**Cobalamin limitation and methionine-cycle metabolites in Thalassiosira pseudonana under low light**

Thalassiosira pseudonana needs external cobalamin (vitamin B12) because its methionine synthase, which remethylates homocysteine to methionine, is B12-dependent. Cultures were grown at low light in medium with limiting or replete cobalamin and harvested in exponential phase. Polar extracts were analysed by reverse-phase LC-MS in positive ion mode for a targeted compound panel.

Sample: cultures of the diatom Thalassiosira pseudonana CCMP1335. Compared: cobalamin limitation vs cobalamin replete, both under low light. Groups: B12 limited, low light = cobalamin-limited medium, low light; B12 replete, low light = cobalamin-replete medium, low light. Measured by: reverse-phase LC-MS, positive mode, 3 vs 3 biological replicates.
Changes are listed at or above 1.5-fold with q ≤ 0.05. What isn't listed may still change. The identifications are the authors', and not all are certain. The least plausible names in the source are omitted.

Of 9 compounds tested, 3 were higher and 1 lower in “B12 limited, low light” than in “B12 replete, low light”.

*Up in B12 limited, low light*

| metabolite | factor | consistent replicates |
| --- | --- | --- |
| S-Adenosylhomocysteine | 8.4× | 3/3 |
| Tryptophan | 2.6× | 3/3 |
| Tyrosine | 2.4× | 3/3 |

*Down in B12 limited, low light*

| compound | factor | consistent replicates |
| --- | --- | --- |
| Glutathione disulfide | 2.7× | 3/3 |

S-adenosylhomocysteine increased strongly under cobalamin limitation, as expected if homocysteine removal through methionine synthase is slowed. Tryptophan and tyrosine rose while glutathione disulfide fell. The same pattern appeared in cobalamin-limited cultures grown at saturating light.